## Arachidonoylcholine

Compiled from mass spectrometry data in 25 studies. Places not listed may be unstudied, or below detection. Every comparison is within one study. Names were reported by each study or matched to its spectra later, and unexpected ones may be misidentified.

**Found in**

blood plasma (Homo sapiens)  11 studies
blood serum (Homo sapiens)  6 studies
blood serum (Mus musculus)  3 studies
blood plasma (Mus musculus)  1 study
placenta (Mus musculus)  1 study
brain (Mus musculus)  1 study
blood serum (Rattus norvegicus)  1 study
blood serum (Sus scrofa)  1 study

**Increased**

Envigo (hyperparasitemia-susceptible) vs Jackson (resistant) vendor mice — blood serum of 7-week-old female C57BL/6 mice — 2.6× (n=6)

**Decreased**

transplant recipients at acute GVHD onset vs healthy sibling donors — human EDTA blood plasma from adults in HLA-identical sibling stem cell transplant pairs — 1.7× (n=26)
after maximal exercise vs at rest, untrained men — venous blood serum of healthy adult men — 13× (n=7)
after maximal exercise vs at rest, endurance athletes — venous blood serum of healthy adult men — 7.9× (n=11)
after maximal exercise vs at rest, natural bodybuilders — venous blood serum of healthy adult men — 10× (n=9)
after maximal exercise vs at rest, sprinters — venous blood serum of healthy adult men — 20× (n=8)